Metabolites in stems compared with roots of Oldenlandia diffusa

Oldenlandia diffusa is a slender medicinal herb of the coffee family used in traditional Chinese medicine. Stems and roots were cut from plantation-grown plants at flowering, with roots taken below the stem-root junction and each sample pooling several plants. Extracts were profiled with a widely targeted LC-MS/MS panel covering both primary and specialised plant metabolites.

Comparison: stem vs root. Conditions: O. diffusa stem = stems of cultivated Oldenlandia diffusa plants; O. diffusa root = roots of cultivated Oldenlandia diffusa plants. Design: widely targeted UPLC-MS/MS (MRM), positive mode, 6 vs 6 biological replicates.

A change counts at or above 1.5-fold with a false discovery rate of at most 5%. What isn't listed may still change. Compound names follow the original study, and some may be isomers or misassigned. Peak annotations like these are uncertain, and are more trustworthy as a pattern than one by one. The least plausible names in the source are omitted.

Of 28 compounds tested, 9 were higher and 13 lower in “O. diffusa stem” than in “O. diffusa root”.

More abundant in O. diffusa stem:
molecule	fold
Luteolin 7-glucoside (tentative)	9.2×
Asperuloside	6.6×
10-Dehydrogeniposide	6.3×
Geniposide	5.8×
Tyramine	4.1×
1-Hydroxy-2-methylanthraquinone (tentative)	2.8×
Dehydroscandoside	1.5×

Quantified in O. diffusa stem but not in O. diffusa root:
molecule	replicates detected
Neochlorogenic acid	6/6
Putrescine	6/6

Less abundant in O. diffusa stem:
compound	fold
Betaine	17×
Nicotianamine	13×
4-Hydroxycinnamic acid	7.2×
Scopoletin (tentative)	5.5×
Carnitine	5.4×
Apigenin 7-glucoside (tentative)	4.5×
1-Hydroxy-3-methoxyanthraquinone	4.3×
Pipecolic acid	4×
2-Aminoadipic acid	2.9×
Methylasperuloside	2.5×
1,3-Dihydroxy-2-methoxymethyl-9,10-anthraquinone (tentative)	2.4×
Caffeylscandoside	1.6×
Choline	1.5×

Stems were richer in luteolin 7-glucoside and in the iridoid glycosides asperuloside, 10-dehydrogeniposide and geniposide, and neochlorogenic acid and putrescine were detected only in stems. Roots held more betaine, nicotianamine, 4-hydroxycinnamic acid and carnitine, along with two anthraquinones, though one methylanthraquinone was higher in stems.